## Serum metabolites in women hospitalized with COVID-19 compared with uninfected women

Women admitted to hospital with PCR-confirmed SARS-CoV-2 infection, before intensive care or high-dose corticosteroids, were compared with uninfected female healthcare workers from the same hospital. Serum was profiled by untargeted HILIC liquid chromatography–mass spectrometry in negative ion mode. Most patients had been given hydroxychloroquine, so effects of the drug and of being in hospital are mixed with those of the infection.

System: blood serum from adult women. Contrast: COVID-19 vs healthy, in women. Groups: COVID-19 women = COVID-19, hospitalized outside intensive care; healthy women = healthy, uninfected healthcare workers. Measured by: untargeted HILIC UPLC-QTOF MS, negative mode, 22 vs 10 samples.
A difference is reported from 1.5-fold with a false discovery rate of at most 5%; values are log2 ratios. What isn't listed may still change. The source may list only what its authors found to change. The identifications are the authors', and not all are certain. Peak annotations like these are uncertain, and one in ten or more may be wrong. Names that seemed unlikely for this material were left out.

Of 27 compounds compared, 2 were higher and none lower in “COVID-19 women” than in “healthy women”.

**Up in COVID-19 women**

| metabolite | log2 fold change | same direction in |
| --- | --- | --- |
| S-Sulfocysteine | +1.7 | 20/22 |
| Glutamic acid | +0.6 | 19/22 |

S-sulfocysteine, which forms when sulfite reacts with cystine, and glutamate are both higher in the patients. Infected men show a similar shift, which argues against a quirk of one sex or of a few samples.